# Bile acids and fatty acids in feces of infants with cow's milk allergy at the start of amino acid formula feeding

Stool was collected from infants with IgE-mediated cow's milk allergy at the start of a year-long elimination diet on amino acid-based formula. These infants went on to outgrow the allergy by 12 months. A targeted liquid chromatography–mass spectrometry panel measured bile acids and long-chain fatty acids, each expressed relative to a stable isotope-labelled standard.

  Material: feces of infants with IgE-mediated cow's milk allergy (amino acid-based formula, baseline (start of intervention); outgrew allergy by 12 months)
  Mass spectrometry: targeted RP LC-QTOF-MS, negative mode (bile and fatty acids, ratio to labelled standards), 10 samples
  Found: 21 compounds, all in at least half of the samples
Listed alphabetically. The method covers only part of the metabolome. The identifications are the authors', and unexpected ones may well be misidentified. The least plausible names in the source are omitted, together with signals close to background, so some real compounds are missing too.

  alpha-Linolenic acid
  Arachidonic acid
  Chenodeoxycholic acid
  Cholic acid
  Deoxycholic acid
  Dihomo-gamma-linolenic acid
  EPA
  FA 22:5
  Glycochenodeoxycholic acid
  Glycocholic acid
  Glycoursodeoxycholic acid
  Hyocholic acid
  Linoleic acid
  Lithocholic acid
  Oleic acid
  Taurochenodeoxycholic acid
  Taurocholic acid
  Taurodeoxycholic acid
  Taurohyodeoxycholic acid; found in 9 of 10
  Taurolithocholic acid
  Ursodeoxycholic acid

The panel covers primary bile acids and their glycine and taurine conjugates, such as glycocholic and taurochenodeoxycholic acid, alongside secondary bile acids such as deoxycholic and lithocholic acid that gut bacteria make by 7α-dehydroxylation. It also includes polyunsaturated fatty acids of the omega-3 and omega-6 series, including eicosapentaenoic, dihomo-gamma-linolenic and arachidonic acid.